## SM 41:2

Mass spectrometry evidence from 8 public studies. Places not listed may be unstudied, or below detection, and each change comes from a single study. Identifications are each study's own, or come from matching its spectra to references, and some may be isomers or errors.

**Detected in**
* blood plasma (Homo sapiens) [4 studies]
* blood serum (Homo sapiens) [4 studies]
* monocyte-derived macrophages (Homo sapiens with Mycobacterium tuberculosis) [1 study]